**Stool metabolites after cholecystectomy with diarrhea versus healthy adults, negative-mode HILIC**

Stool from gallstone patients who developed diarrhea three months after laparoscopic removal of the gallbladder was compared with stool from healthy adults. Without a gallbladder, bile drains continuously into the intestine, and more bile acids can reach the colon, where they promote water secretion. Metabolites were measured by untargeted LC-MS on a hydrophilic interaction column in negative ion mode.

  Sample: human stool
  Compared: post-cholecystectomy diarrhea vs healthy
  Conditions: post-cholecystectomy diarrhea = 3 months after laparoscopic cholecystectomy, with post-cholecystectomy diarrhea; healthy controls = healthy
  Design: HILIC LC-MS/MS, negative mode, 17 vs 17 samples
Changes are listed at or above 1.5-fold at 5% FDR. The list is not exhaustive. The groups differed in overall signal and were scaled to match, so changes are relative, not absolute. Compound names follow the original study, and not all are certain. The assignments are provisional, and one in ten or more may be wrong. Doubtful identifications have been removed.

Of 184 compounds tested, 3 were higher and 21 lower in “post-cholecystectomy diarrhea” than in “healthy controls”.

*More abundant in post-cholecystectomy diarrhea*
  Lys-Val: 2.4×, 16/17 agree
  N-Acetylphenylalanine: 1.6×, 14/17 agree
  Met-Phe: 1.6×, 16/17 agree

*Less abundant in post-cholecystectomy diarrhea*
  Val-Val: 3.5×, 16/17 agree
  Leu-Val: 3.4×, 16/17 agree
  Ile-Leu: 2.9×, 15/17 agree
  Uracil: 2.7×, 17/17 agree
  Val-Tyr: 2.6×, 16/17 agree
  Thr-Leu: 2.6×, 15/17 agree
  Ile-Lys: 2.5×, 16/17 agree
  Leu-Thr: 2.4×, 16/17 agree
  Ile-Tyr: 2.4×, 16/17 agree
  Val-Phe: 2.4×, 15/17 agree
  Arabinose: 2.2×, 14/17 agree
  Ser-Val: 2.2×, 14/17 agree
  Ile-Met: 2.1×, 16/17 agree
  Asn-Ile: 2.1×, 15/17 agree
  Ala-Lys: 2.1×, 16/17 agree
  Val-Met: 2×, 14/17 agree
  Ser-Leu: 2×, 13/17 agree
  Val-Ala: 1.9×, 14/17 agree
  Leu-Ala: 1.9×, 14/17 agree
  Ile-Gln: 1.9×, 14/17 agree
  Glyceric acid: 1.8×, 16/17 agree

Most of the lower rows are dipeptides, many containing leucine, isoleucine or valine, alongside uracil, arabinose and glyceric acid; Lys-Val, Met-Phe and N-acetylphenylalanine are higher. The patients differ from the controls in gallstone disease, surgery and stool consistency, not only in having diarrhea, and stool was weighed wet, so looser stool may carry less material per milligram.